## Small molecules in biceps femoris muscle of Hezuo pigs at room temperature, negative-mode LC-MS

The Hezuo pig is a local breed from the cold highlands of Gansu, China. Biceps femoris muscle was taken from 75-day-old pigs kept at about 23 °C, as the control group of a cold-exposure study, and profiled by untargeted reverse-phase liquid chromatography–mass spectrometry in negative ion mode.

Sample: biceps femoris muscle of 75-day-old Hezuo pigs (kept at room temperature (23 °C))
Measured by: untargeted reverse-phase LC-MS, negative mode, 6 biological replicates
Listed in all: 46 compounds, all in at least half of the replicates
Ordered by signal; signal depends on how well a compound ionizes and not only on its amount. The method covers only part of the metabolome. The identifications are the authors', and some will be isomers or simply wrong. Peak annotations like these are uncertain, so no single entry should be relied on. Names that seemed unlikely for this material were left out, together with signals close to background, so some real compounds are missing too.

Carnosine
Malic acid
PE 38:4
Glycerophosphoric acid
Creatinine
Anserine
3-Phosphoglyceric acid
Creatine
Palmitoleic acid
Taurine
PE P-18:0_20:4
Docosahexaenoic acid
Arachidonic acid
Ribose 5-phosphate
Isoleucine
Succinic acid
EPA
6-Phosphogluconic acid
Dihydroxyacetone phosphate
Glutamine
UMP
PE 34:1
PE 16:0_18:2
Glutamic acid
ADP
PE P-16:0_20:4
Tryptophan
N-Acetylneuraminic acid
Aspartic acid
UDP-N-acetylglucosamine
Valine
LPE 16:0
LPE 22:4
2-Oxobutanoic acid
Uridine
Methionine
Val-Ile
Hippuric acid
Uracil
ADP-ribose
3-Methyl-2-oxobutanoic acid
Cholesterol sulfate
S-Adenosylhomocysteine
Allantoin
LPA 16:0
Phenyllactic acid

The histidine dipeptides carnosine and anserine rank near the top alongside creatine and creatinine, which fits skeletal muscle, where these dipeptides buffer acid during contraction. Glycolytic and pentose-phosphate intermediates such as 3-phosphoglycerate, dihydroxyacetone phosphate, ribose 5-phosphate and 6-phosphogluconate are also detected, as are arachidonate-containing ethanolamine phospholipids, including plasmalogens.